**TG 18:2_32:1**

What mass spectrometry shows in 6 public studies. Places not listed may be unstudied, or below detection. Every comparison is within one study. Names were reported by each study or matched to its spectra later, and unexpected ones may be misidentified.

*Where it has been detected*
- N/TERT-1 cells (Homo sapiens); 1 study
- 786-O xenograft tumor (Homo sapiens with Mus musculus); 1 study
- blood serum (Homo sapiens); 1 study
- blood plasma (Homo sapiens); 1 study
- breast cancer cell lines (Homo sapiens); 1 study
- EO771 cells (Mus musculus); 1 study

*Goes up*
- mouse EO771 breast cancer cells; palmitoleic acid (5 µM, 2 days) vs DMSO: 8x (n=3)